Metabolites detected in Nostoc sp. paddy cyanobacteria by positive-mode reverse-phase LC-MS

An acid-tolerant and an acid-sensitive strain of the nitrogen-fixing cyanobacterium Nostoc were cultured under acidic (pH 4.68) or neutral (pH 7.0) soil conditions, and washed cells were extracted with methanol and water. Positive-ion liquid chromatography–mass spectrometry was used to identify small molecules, listed here for all strains and conditions pooled. GABA and polyamines are of interest because they can help microbes buffer the cytoplasm against acid.

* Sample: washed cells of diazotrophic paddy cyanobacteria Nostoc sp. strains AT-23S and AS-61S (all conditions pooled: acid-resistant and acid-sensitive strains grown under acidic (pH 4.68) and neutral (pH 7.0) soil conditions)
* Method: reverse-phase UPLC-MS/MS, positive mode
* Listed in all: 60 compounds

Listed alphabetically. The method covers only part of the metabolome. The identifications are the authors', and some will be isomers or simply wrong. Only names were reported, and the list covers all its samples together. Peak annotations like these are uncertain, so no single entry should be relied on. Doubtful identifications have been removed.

5'-Methylthioadenosine; Adenine; Agmatine; Ala-Glu; Ala-Phe; Ala-Pro; Ala-Val; Arg-Ile; Arg-Phe; Arginine; Argininosuccinic acid; Asn-Pro; Asp-Phe; Canthaxanthin.
CMP; Cytosine; dAMP; dCMP; Deoxyadenosine; Deoxycytidine; DGDG 18:3_18:3; dGMP; dTMP; FA 18:3; FMN; GABA; Glucose 1-phosphate; Glutamic acid.
Glutathione disulfide; Gly-Leu; Gly-Val; Histidine; Leucine; LL-2,6-Diaminopimelic acid; Methionine; Methionine sulfoxide; MG 16:0; MG 16:1; MG 18:1; N2-Acetylornithine; Nicotinamide; Nicotinic acid.
Ornithine; Pantothenic acid; Phe-Pro; Pheophorbide A; Phosphate; Proline; Pseudouridine; Putrescine; Pyridoxal; Pyridoxine; S-Adenosylhomocysteine; Serine; Spermidine; Threonine.
Tryptophan; Tyrosine; Uracil; Valine.

The polyamine pathway is well represented, with agmatine, putrescine, spermidine, ornithine and GABA all detected. Photosynthetic pigment chemistry shows up as the carotenoid canthaxanthin and the chlorophyll breakdown product pheophorbide A. Dipeptide identities rest on mass and may not distinguish isomeric residues.